Title: N-Methylglutamic acid

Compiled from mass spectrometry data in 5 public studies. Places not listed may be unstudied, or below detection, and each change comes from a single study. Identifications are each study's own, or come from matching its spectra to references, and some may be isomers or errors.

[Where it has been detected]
urine (Homo sapiens)	3 studies
meconium (Homo sapiens)	1 study
feces (Mus musculus)	1 study

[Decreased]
DSS-induced colitis vs untreated control, in feces of adult C57BL/6J mice: 3.6-fold (n=8)